Metabolites detected by LC-MS in spent media of Myxococcus xanthus DK1622 cultures

Myxococcus xanthus is a soil bacterium with a multicellular life cycle and many gene clusters for secondary metabolites. Strain DK1622 was grown on three solid media that differ in nutrient composition: CTT (Casitone-Tris), an amino acid-rich medium and a glycerol-complex nitrogen medium. Medium was collected after growth, and its small molecules were surveyed by untargeted reverse-phase LC-MS. The list covers compounds named across all media and time points together.

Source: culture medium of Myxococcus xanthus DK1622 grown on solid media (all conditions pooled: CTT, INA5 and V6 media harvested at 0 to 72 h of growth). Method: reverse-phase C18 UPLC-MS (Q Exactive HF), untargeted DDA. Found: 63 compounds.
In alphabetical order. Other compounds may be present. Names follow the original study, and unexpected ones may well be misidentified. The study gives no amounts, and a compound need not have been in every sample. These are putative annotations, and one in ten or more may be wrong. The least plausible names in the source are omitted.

- 5'-Methylthioadenosine
- Aconitic acid
- Adenosine
- Ala-Ile
- Arg-Gly
- Asp-Leu
- Asp-Phe
- Asp-Pro
- Biotin
- Citric acid
- Cyclo(Gly-Leu)
- Cyclo(Gly-Pro)
- Cyclo(His-Pro)
- Cyclo(Leu-Pro)
- Cyclo(Phe-Pro)
- Cyclo(Pro-Tyr)
- Dethiobiotin
- Diaminopimelic acid
- Glu-Leu
- Glu-Phe
- Glu-Trp
- Glu-Tyr
- Glucose 6-phosphate
- Glutamine
- Gly-Ile
- Gly-Phe
- Gly-Pro
- Gly-Trp
- Glycerophosphocholine
- Histidine
- Ile-Pro
- Ile-Val
- Inosine
- Isoleucine
- Leu-Asp
- Leu-Phe
- Leu-Pro
- Methionine sulfoxide
- Nicotinic acid
- Pantothenic acid
- Phe-Asp
- Phe-Leu
- Phe-Phe
- Phe-Pro
- Phenylalanine
- Phenyllactic acid
- Pro-Ala
- Pro-Ile
- Pro-Phe
- Pro-Val
- Pyroglutamic acid
- Riboflavin
- Spermidine
- Thr-Leu
- Thymidine
- Tromethamine
- Trp-Asp
- Trp-Pro
- Tryptophan
- Tyr-Pro
- Tyrosine
- Uridine
- Val-Phe

Many entries are linear and cyclic dipeptides, as expected from media built on casein digests such as Casitone. Tromethamine is Tris, the buffer in CTT medium, so this list mixes medium ingredients with compounds the bacteria released or altered. Diaminopimelic acid, a peptidoglycan building block, and the biotin precursor dethiobiotin are among the names of likely bacterial origin.